# Biliverdin IX alpha

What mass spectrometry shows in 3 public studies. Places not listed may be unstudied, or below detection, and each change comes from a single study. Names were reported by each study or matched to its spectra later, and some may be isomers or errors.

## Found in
  blood serum (Homo sapiens) [1 study]
  intestinal contents (Mus musculus) [1 study]
  colorectal tumor (Mus musculus) [1 study]
  feces (Mus musculus) [1 study]

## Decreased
  fasting blood serum from adults; diabetic kidney disease vs controls: 1.8× (n=8)